**Feruloylagmatine**

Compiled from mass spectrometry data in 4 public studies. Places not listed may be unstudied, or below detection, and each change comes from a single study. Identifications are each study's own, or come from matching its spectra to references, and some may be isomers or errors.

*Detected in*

- bud (Lycium barbarum) [1 study]
- shoot (Solanum tuberosum) [1 study]
- leaf (Solanum tuberosum) [1 study]
- leaf (Triticum aestivum with Zymoseptoria tritici) [1 study]

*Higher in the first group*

- third leaves of Triticum aestivum cv. Alixan plants; Zymoseptoria tritici inoculated vs mock-inoculated, 3 days after inoculation: 250-fold (n=9)

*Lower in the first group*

- third leaves of Triticum aestivum cv. Alixan plants; rhamnolipid Rh-Est-C12 vs mock spray, both inoculated with Z. tritici, 5 days after treatment: 2-fold (n=9)